**Metabolites in Vernicia fordii rhizosphere soil under mild karst rocky desertification (negative-mode LC-MS)**

Tung tree (Vernicia fordii) plantations in karst western Hunan were sampled in plots graded as mildly rocky-desertified according to bedrock exposure, vegetation cover and soil thickness. Rhizosphere soil from three trees per plot was combined, sieved and extracted with methanol for untargeted reverse-phase LC-MS in negative ion mode. The extract captures compounds of plant, microbial and soil organic origin together.

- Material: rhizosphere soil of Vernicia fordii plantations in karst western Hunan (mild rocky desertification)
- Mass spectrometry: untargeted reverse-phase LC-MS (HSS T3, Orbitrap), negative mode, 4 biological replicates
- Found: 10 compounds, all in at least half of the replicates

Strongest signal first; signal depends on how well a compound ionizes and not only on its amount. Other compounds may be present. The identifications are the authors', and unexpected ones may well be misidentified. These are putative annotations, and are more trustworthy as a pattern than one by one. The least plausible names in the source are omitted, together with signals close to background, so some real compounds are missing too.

- alpha-Linolenic acid
- Myristic acid
- Pentadecanoic acid
- Malic acid
- Fructose
- Lignoceric acid
- Succinic acid
- 4-Hydroxyphenylpyruvic acid
- Uridine
- Deoxyguanosine

Long-chain free fatty acids, with alpha-linolenic and myristic acid foremost, dominate, followed by malic acid and fructose. Identifications rest on mass and fragment matching and are best treated as annotations.